Title: Lipid changes on overexpressing MMD in human OVCAR-8 ovarian carcinoma cells

MMD is a Golgi scaffold protein that promotes the incorporation of arachidonic acid into phosphatidylinositol by engaging the enzymes ACSL4 and MBOAT7, and it raises susceptibility to ferroptosis. OVCAR-8 ovarian carcinoma cells carrying a non-targeting guide RNA were transduced with either MMD or an empty vector. Whole-cell lipids were compared by reverse-phase LC-MS in positive mode.

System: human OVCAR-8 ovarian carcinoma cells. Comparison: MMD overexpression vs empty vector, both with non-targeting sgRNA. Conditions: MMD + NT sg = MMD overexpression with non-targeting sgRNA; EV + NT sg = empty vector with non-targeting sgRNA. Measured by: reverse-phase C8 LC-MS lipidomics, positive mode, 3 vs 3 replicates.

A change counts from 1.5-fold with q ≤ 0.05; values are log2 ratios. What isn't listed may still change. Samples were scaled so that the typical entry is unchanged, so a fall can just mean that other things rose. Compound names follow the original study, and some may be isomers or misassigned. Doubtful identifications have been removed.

Of 161 compounds compared, 1 was higher and 9 lower in “MMD + NT sg” than in “EV + NT sg”.

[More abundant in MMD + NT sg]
metabolite,log2 ratio,consistent replicates
DG 38:4,+0.9,3/3

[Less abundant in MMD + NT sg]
metabolite,log2 ratio,consistent replicates
TG 48:4,-1.8,3/3
TG 50:5,-1.4,3/3
TG 56:9,-1.0,3/3
CE 22:4,-1.0,3/3
TG 54:8,-1.0,3/3
TG 58:10,-0.8,3/3
TG 50:4,-0.6,3/3
CE 22:5,-0.6,3/3
TG 52:5,-0.6,3/3

DG 38:4 rises. The decreases are concentrated in highly unsaturated triglycerides such as TG 48:4, TG 50:5 and TG 56:9, and in polyunsaturated cholesteryl esters CE 22:4 and CE 22:5.